# Metabolites in culture medium of primary human hepatocytes under DMSO solvent control (negative ion mode)

Primary human hepatocytes from a single donor, whose liver had a hepatocellular adenoma, were cultured for 24 h with 0.1% DMSO. This was the solvent control for exposure to the complex I inhibitor tebufenpyrad. The conditioned culture medium was analysed by untargeted LC-MS in negative ion mode.

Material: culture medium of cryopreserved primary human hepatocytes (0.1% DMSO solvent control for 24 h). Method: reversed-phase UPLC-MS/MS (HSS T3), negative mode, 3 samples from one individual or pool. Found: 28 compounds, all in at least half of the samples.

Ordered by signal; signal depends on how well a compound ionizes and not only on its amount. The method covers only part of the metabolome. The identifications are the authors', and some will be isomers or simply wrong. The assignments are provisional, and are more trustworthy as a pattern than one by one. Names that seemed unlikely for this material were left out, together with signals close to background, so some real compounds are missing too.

| Rank | Compound |
| --- | --- |
| 1 | Phenol red |
| 2 | Penicillin G |
| 3 | Phenylacetylglycine |
| 4 | Glycochenodeoxycholic acid |
| 5 | N-Acetylphenylalanine |
| 6 | Azelaic acid |
| 7 | Riboflavin |
| 8 | 2-Oxoglutaric acid |
| 9 | Citric acid |
| 10 | Phenylalanine |
| 11 | Indole-3-acetic acid |
| 12 | Phe-Met |
| 13 | 3-Hydroxydodecanoic acid |
| 14 | Hippuric acid |
| 15 | Threonic acid |
| 16 | Taurodeoxycholic acid |
| 17 | 3-Hydroxydecanoic acid |
| 18 | Phenol sulfate |
| 19 | Pyroglutamic acid |
| 20 | Uridine |
| 21 | Inosine |
| 22 | Glu-Ala |
| 23 | Tyrosine |
| 24 | gamma-Glu-Tyr |
| 25 | 2'-O-Methylcytidine |
| 26 | Hexadecanedioic acid |
| 27 | Leucine |
| 28 | Pro-Glu |

The signal is dominated by phenol red and penicillin G from the culture medium. Hepatocyte-derived products such as glycochenodeoxycholic acid and hippuric acid are also detected.